## Tridecanedioic acid

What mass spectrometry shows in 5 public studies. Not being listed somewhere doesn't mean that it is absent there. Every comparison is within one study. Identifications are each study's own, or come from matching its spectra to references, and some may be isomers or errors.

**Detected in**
blood plasma (Homo sapiens); 2 studies
feces (Homo sapiens); 1 study
blood serum (Mus musculus); 1 study
liver (Mus musculus); 1 study